**Metabolites in serum from healthy adults, negative-ion LC-MS**

Fasting morning blood was drawn from healthy adults attending a routine physical examination, who served as age- and sex-matched controls in a study of liver cirrhosis. Serum metabolites were extracted with cold methanol and acetonitrile and profiled by untargeted reverse-phase UPLC with high-resolution tandem mass spectrometry in negative ion mode. This mode favours organic acids, fatty acids and sulfated conjugates.

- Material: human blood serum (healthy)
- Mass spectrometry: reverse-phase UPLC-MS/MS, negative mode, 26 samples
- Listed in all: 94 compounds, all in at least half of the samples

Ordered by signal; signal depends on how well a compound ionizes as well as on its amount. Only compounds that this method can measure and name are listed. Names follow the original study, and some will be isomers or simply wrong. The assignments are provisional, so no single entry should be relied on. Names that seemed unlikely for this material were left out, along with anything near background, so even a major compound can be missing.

- Citric acid
- Lactic acid
- Linoleic acid
- Phenylalanine
- Tryptophan
- Glucose
- Uric acid
- Indoxyl sulfate
- 3-Methyl-2-oxovaleric acid
- Arachidonic acid
- p-Cresol sulfate
- Uridine
- Palmitic acid
- Docosahexaenoic acid
- Hippuric acid
- 2-Oxobutanoic acid
- LPC O-18:0
- Tyrosine
- 3-Hydroxybutyric acid
- Glutamine
- Proline
- Glutaric acid
- Creatinine
- Stearic acid
- Glutamic acid
- Histidine
- Pyruvic acid
- Threonic acid
- Fucose
- Indolelactic acid
- Malic acid
- Dihomo-gamma-linolenic acid
- Phosphate
- Palmitoleic acid
- EPA
- FA 22:4
- Bilirubin
- Glyceric acid
- Phenylacetylglutamine
- Xanthine
- 3-Hydroxydecanoic acid
- 4-Hydroxyphenyllactic acid
- Methionine
- 12,13-DiHOME
- 1-Methylxanthine
- Theophylline
- Deoxycholic acid
- N6-Methyllysine
- Phenyllactic acid
- Threonine
- N-Acetylglutamine
- Lysine
- 4-Pyridoxic acid
- 11Z,14Z-Eicosadienoic acid
- Hypoxanthine
- Taurine
- Pantothenic acid
- 4-Ethylphenyl sulfate
- Kynurenic acid
- Gluconic acid
- FA 20:1
- Hexadecanedioic acid
- Myristic acid
- Indoleacrylic acid
- Taurochenodeoxycholic acid
- FA 17:1
- Citrulline
- Glycocholic acid
- Capric acid
- Lauric acid
- 1-Methyluric acid
- 9,10-DiHOME
- Indole-3-acetic acid
- N-Acetylneuraminic acid
- Caprylic acid
- 1,3,7-Trimethyluric acid
- N-Acetylphenylalanine
- 1,7-Dimethyluric acid
- Creatine
- Cholic acid
- Homovanillic acid sulfate
- 3-Methylhistidine
- Arachidic acid
- 3-(3-Hydroxyphenyl)propionic acid sulfate
- N-Acetyltryptophan
- 5'-Methylthioadenosine
- Tauroursodeoxycholic acid
- Azelaic acid
- Taurolithocholic acid
- Inosine
- LPC 14:0
- Ferulic acid
- Ethyl glucuronide
- 3-Methoxy-4-hydroxyphenylglycol sulfate

Citric and lactic acid lead the list, followed by free fatty acids such as linoleic, arachidonic, palmitic and docosahexaenoic acid. Sulfated compounds made jointly by gut microbes and the host, such as indoxyl sulfate and p-cresol sulfate, are prominent. Caffeine breakdown products such as theophylline and 1-methylxanthine reflect diet.